**PA 18:1_20:4**

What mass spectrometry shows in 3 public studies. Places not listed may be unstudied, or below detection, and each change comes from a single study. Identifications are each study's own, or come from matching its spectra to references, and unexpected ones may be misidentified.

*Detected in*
liver (Mus musculus) — 1 study
megakaryocytes (Mus musculus) — 1 study
cerebral cortex (Mus musculus) — 1 study

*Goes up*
FSG67 vs DMSO vehicle, both 7 days with thrombopoietin, in megakaryocytes from bone marrow of C57BL/6J mice: 2.5-fold (n=3)